**Leaf metabolites of maize B73 seedlings 48 h after re-watering versus 96 h of PEG-6000 osmotic stress**

Maize B73 seedlings were exposed to progressively applied PEG-6000, a large polymer that lowers the water potential of the root medium without entering cells and so mimics drought. Leaves were sampled after 96 h of this osmotic stress and again 48 h after the PEG was removed. Leaf extracts were profiled by widely targeted LC-MS/MS in negative ion mode. The comparison shows what changes when stressed seedlings recover water supply.

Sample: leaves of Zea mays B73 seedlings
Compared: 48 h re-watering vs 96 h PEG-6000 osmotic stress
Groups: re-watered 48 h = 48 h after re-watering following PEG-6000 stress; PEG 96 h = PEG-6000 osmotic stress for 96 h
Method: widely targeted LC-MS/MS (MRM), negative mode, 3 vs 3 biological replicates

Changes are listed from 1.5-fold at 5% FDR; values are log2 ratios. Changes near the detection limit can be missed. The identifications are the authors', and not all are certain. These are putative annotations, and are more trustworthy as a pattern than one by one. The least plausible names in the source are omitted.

Of 99 compounds compared, 7 were higher and 10 lower in “re-watered 48 h” than in “PEG 96 h”.

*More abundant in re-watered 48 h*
{"Name": "3-Isopropylmalic acid (tentative)", "Log2 ratio": "+3.0"}
{"Name": "2-Isopropylmalic acid", "Log2 ratio": "+2.7"}
{"Name": "Phenylpyruvic acid", "Log2 ratio": "+1.4"}
{"Name": "Phosphoethanolamine", "Log2 ratio": "+1.3"}
{"Name": "LPG 16:0", "Log2 ratio": "+1.2"}
{"Name": "LPC 18:2", "Log2 ratio": "+1.1"}
{"Name": "Malonic acid", "Log2 ratio": "+0.7"}

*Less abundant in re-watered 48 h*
{"Metabolite": "Abscisic acid", "Log2 ratio": -4.6}
{"Metabolite": "Tryptophan", "Log2 ratio": -2.3}
{"Metabolite": "Xanthine", "Log2 ratio": -1.5}
{"Metabolite": "Ribulose 5-phosphate", "Log2 ratio": -1.4}
{"Metabolite": "Raffinose (tentative)", "Log2 ratio": -1.2}
{"Metabolite": "Sucrose 6-phosphate", "Log2 ratio": -1.2}
{"Metabolite": "Glycerophosphoglycerol", "Log2 ratio": -1.1}
{"Metabolite": "Glutathione", "Log2 ratio": -0.7}
{"Metabolite": "Glyceric acid", "Log2 ratio": -0.7}
{"Metabolite": "Salicylic acid", "Log2 ratio": -0.6}

Abscisic acid, the hormone that drives stomatal closure under water deficit, shows by far the largest drop on recovery, and raffinose also falls. The leucine-pathway intermediates 2- and 3-isopropylmalic acid show the largest rises. The re-watered plants are also two days older than the stressed ones, so some differences may reflect development as well as recovery.